Metabolite levels in Streptococcus pneumoniae D39 under manganese or zinc stress and in spxB and lctO mutants

Streptococcus pneumoniae D39 was grown in chemically defined medium as the untreated wild type, as the wild type exposed to excess manganese or excess zinc, or as mutants lacking pyruvate oxidase (spxB), lactate oxidase (lctO), or both. SpxB turns pyruvate into acetyl phosphate and is the main source of the hydrogen peroxide that pneumococcus releases, while LctO oxidizes lactate to pyruvate and also makes hydrogen peroxide. Excess zinc and manganese disturb the balance of metal uptake, and zinc can poison metal-sensitive enzymes.

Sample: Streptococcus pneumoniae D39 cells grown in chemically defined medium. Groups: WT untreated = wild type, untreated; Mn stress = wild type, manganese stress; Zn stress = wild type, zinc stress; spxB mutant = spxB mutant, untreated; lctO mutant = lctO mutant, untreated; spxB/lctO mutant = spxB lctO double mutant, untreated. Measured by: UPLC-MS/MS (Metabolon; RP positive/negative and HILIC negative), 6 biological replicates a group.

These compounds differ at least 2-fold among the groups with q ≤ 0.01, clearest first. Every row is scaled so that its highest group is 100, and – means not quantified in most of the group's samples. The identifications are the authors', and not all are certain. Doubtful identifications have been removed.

| name | WT untreated | Mn stress | Zn stress | spxB mutant | lctO mutant | spxB/lctO mutant |
| --- | --- | --- | --- | --- | --- | --- |
| Glutathione | <1 | <1 | <1 | 11 | 3 | 100 |
| Lactic acid | 4 | 32 | 100 | <1 | 97 | 52 |
| Ala-Leu | 23 | 45 | 100 | 1 | 32 | 2 |
| Hexose diphosphate | 40 | 100 | 36 | 2 | 6 | 1 |
| Choline | 52 | 3 | 100 | 12 | 50 | 21 |
| N-Acetylglucosamine 1-phosphate | 1 | 2 | 100 | 7 | 1 | 8 |
| Galactose 1-phosphate | 17 | 42 | 100 | 2 | 10 | 2 |
| 2-Oxoglutaric acid | 3 | 100 | 3 | 10 | 8 | 40 |
| Orotic acid | 14 | 2 | 13 | 41 | 16 | 100 |
| UDP | 51 | 27 | 4 | 88 | 69 | 100 |
| Ornithine | 42 | 100 | 71 | 9 | 48 | 14 |
| 3-Methyl-2-oxobutanoic acid | 4 | 100 | 2 | 8 | 2 | 56 |
| Dihydroxyacetone phosphate | 25 | 100 | 19 | 3 | 7 | 4 |
| Biotin | 13 | 14 | 10 | 67 | 55 | 100 |
| Glutathione disulfide | 26 | 8 | 97 | 100 | 35 | 40 |
| Lysine | 60 | 100 | 86 | 17 | 67 | 24 |
| Arginine | 59 | 100 | 84 | 16 | 64 | 19 |
| Adenylosuccinic acid | 12 | 100 | 26 | 2 | 30 | 4 |
| Glutamine | 42 | 100 | 50 | 15 | 22 | 10 |
| Xanthosine | 52 | 8 | 62 | 100 | 42 | 100 |
| Glucose | 8 | 100 | 4 | 3 | 7 | 3 |
| Phenyllactic acid | 20 | 44 | 100 | 7 | 45 | 18 |
| Ribose 1-phosphate | 30 | 3 | 20 | 94 | 22 | 100 |
| Riboflavin | 22 | 16 | 14 | 84 | 29 | 100 |
| UDP-glucose | 21 | 13 | 4 | 100 | 27 | 65 |
| dADP | 30 | 77 | 100 | 7 | 42 | 6 |
| 3'-AMP | 42 | 100 | 80 | 15 | 44 | 19 |
| Phenylpyruvic acid | 7 | 22 | 7 | 12 | 8 | 100 |
| 2-Hydroxyisocaproic acid | 41 | 60 | 100 | 16 | 45 | 21 |
| Pyridoxal | 43 | 26 | 19 | 100 | 44 | 76 |
| dTDP | 36 | 5 | 18 | 100 | 57 | 50 |
| Fumaric acid | 56 | 95 | 100 | 11 | 61 | 19 |
| UDP-galactose | 24 | 20 | 8 | 100 | 34 | 59 |
| 2-Hydroxy-3-methylbutyric acid | 48 | 74 | 100 | 18 | 64 | 23 |
| Adenosine 2',3'-cyclic phosphate | 56 | 89 | 100 | 21 | 54 | 19 |
| Methionine | 18 | 28 | 33 | 74 | 90 | 100 |
| dAMP | 31 | 100 | 29 | 10 | 52 | 6 |
| Serine | 59 | 100 | 91 | 29 | 60 | 30 |
| Inosine | 49 | 13 | 64 | 100 | 49 | 91 |
| dTMP | 37 | 100 | 37 | 14 | 60 | 8 |
| Glucose 1-phosphate | 85 | 100 | 41 | 13 | 37 | 26 |
| dGMP | 34 | 100 | 31 | 10 | 56 | 6 |
| 3-Phosphoglyceric acid | 16 | 10 | 47 | 39 | 100 | 57 |
| UDP-N-acetylglucosamine | 13 | 16 | 22 | 100 | 15 | 85 |
| S-Adenosylmethionine | 50 | 100 | 85 | 17 | 82 | 19 |
| Deoxyadenosine | 59 | 22 | 11 | 41 | 100 | 20 |
| 3-Hydroxydodecanoic acid | 43 | 34 | 24 | 100 | 40 | 83 |
| 3'-UMP | 57 | 100 | 95 | 24 | 50 | 28 |
| Cytidine 2',3'-cyclic phosphate | 53 | 92 | 100 | 29 | 59 | 28 |
| Proline | 52 | 100 | 50 | 32 | 45 | 29 |
| Glycerol 3-phosphate | 31 | 25 | 32 | 100 | 20 | 74 |
| Citrulline | 20 | 35 | 34 | 29 | 28 | 100 |
| Pyridoxamine 5'-phosphate | 48 | 28 | 72 | 100 | 51 | 83 |
| Spermidine | 96 | 100 | 96 | 30 | 97 | 41 |
| CDP-choline | 53 | 17 | 100 | 82 | 76 | 72 |
| UDP-N-acetylgalactosamine | 13 | 18 | 26 | 100 | 15 | 99 |
| LPG 16:0 (tentative) | 64 | 13 | 100 | 28 | 94 | 26 |
| Pantothenic acid | 28 | 16 | 61 | 85 | 40 | 100 |
| NAD+ | 41 | 30 | 55 | 100 | 50 | 79 |
| myo-Inositol | 59 | 100 | 81 | 27 | 58 | 28 |
| Malic acid | 61 | 94 | 100 | 31 | 62 | 36 |
| Thiamine | 41 | 50 | 100 | 40 | 48 | 34 |
| Guanosine | 51 | 21 | 48 | 100 | 39 | 70 |
| Phosphoenolpyruvic acid | 17 | 12 | 49 | 41 | 100 | 60 |
| UMP | 34 | 55 | 19 | 100 | 33 | 59 |
| ADP-ribose | 96 | 17 | 73 | 100 | 27 | 75 |
| CMP | 60 | 98 | 25 | 89 | 100 | 61 |
| Uracil | 37 | 31 | 31 | 100 | 41 | 77 |
| UTP | 55 | 32 | 19 | 68 | 54 | 100 |
| Adenosine | 79 | 18 | 32 | 59 | 100 | 41 |
| Nicotinic acid | 60 | 78 | 100 | 45 | 67 | 39 |
| Xanthosine 5'-monophosphate | 39 | 29 | 42 | 70 | 78 | 100 |
| Pyroglutamic acid | 58 | 89 | 100 | 39 | 72 | 43 |
| PG 16:0_18:1 | 83 | 29 | 56 | 90 | 82 | 100 |
| 5'-Methylthioadenosine | 26 | 46 | 35 | 42 | 100 | 46 |
| Succinic acid | 51 | 89 | 100 | 65 | 51 | 35 |
| Adenine | 75 | 67 | 35 | 48 | 100 | 35 |
| dCMP | 58 | 92 | 34 | 79 | 100 | 31 |
| Glycine | 68 | 100 | 91 | 44 | 75 | 51 |
| Ribose | 69 | 19 | 56 | 100 | 82 | 71 |
| Histidine | 73 | 100 | 98 | 46 | 78 | 49 |
| PRPP | 40 | 14 | 56 | 100 | 45 | 41 |
| Pyridoxine | 60 | 100 | 88 | 36 | 68 | 38 |
| FA 14:1 | 53 | 28 | 27 | 93 | 53 | 100 |
| GMP | 43 | 100 | 21 | 82 | 15 | 30 |
| 3-Hydroxyhexadecanoic acid | 69 | 30 | 54 | 100 | 74 | 77 |
| Cytidine | 100 | 76 | 35 | 84 | 47 | 27 |
| Aspartic acid | 47 | 36 | 43 | 58 | 84 | 100 |
| Asparagine | 73 | 100 | 98 | 50 | 79 | 55 |
| 3'-GMP | 61 | 100 | 85 | 41 | 61 | 49 |
| Glyceric acid | 36 | 38 | 52 | 100 | 53 | 58 |
| Oleic acid or Vaccenic acid | 100 | 28 | 94 | 57 | 92 | 52 |
| Deoxycytidine | 89 | 35 | 30 | 100 | 42 | 24 |
| Pyridoxal 5'-phosphate | 43 | 45 | 32 | 100 | 68 | 83 |
| Phosphoserine | 50 | 42 | 65 | 98 | 72 | 100 |
| 3-Hydroxystearic acid | 82 | 33 | 97 | 100 | 80 | 64 |
| Cytosine | 59 | 30 | 36 | 37 | 47 | 100 |
| Ribitol | 27 | 80 | 63 | 55 | 29 | 100 |
| Mevalonic acid | 40 | 61 | 100 | 32 | 47 | 40 |
| AMP | 66 | 100 | 44 | 63 | 81 | 46 |
| Deoxyguanosine | 53 | 29 | 50 | 100 | 68 | 57 |
| Cytidine 3'-monophosphate | 59 | 100 | 88 | 49 | 69 | 54 |
| Glycerophosphoglycerol | 75 | 28 | 100 | 67 | 95 | 62 |
| Glycerol | 64 | 86 | 100 | 42 | 71 | 47 |
| Thymine | 36 | 49 | 41 | 100 | 46 | 63 |
| Nicotinic acid adenine dinucleotide | 70 | 38 | 40 | 93 | 100 | 46 |
| Deoxyuridine | 46 | 57 | 43 | 90 | 100 | 51 |
| Palmitoleic acid | 83 | 41 | 67 | 70 | 100 | 90 |
| ADP | 53 | 41 | 100 | 62 | 59 | 50 |
| Nicotinamide | 65 | 59 | 46 | 100 | 67 | 70 |
| Guanine | 48 | 74 | 48 | 100 | 49 | 54 |

Reduced glutathione was barely detected in the wild type under any condition but peaks in the double mutant, consistent with less oxidation when peroxide-producing enzymes are missing. Manganese stress gives the highest levels of the glycolytic intermediates hexose diphosphate and dihydroxyacetone phosphate, whereas phosphoenolpyruvate and 3-phosphoglycerate peak in the lctO mutant. N-acetylglucosamine 1-phosphate, a cell-wall precursor, peaks sharply under zinc stress. The six replicate columns per group come from four independent cultures, so they are not all independent.